Indolepropionylglycine

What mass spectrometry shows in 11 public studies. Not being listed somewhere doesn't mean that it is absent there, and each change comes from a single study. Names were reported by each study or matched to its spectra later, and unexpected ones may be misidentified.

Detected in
urine (Homo sapiens); 3 studies
blood serum (Mus musculus); 3 studies
colostrum (Homo sapiens); 1 study
blood serum (Homo sapiens); 1 study
breast milk (Homo sapiens); 1 study
blood plasma (Mus musculus); 1 study
blood serum (Sus scrofa); 1 study

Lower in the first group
blood serum of 87-week-old female C57BL/6J mice; calorie restriction in two meals (fasted overnight) vs ad libitum feeding (not fasted): 1.9× (n=8)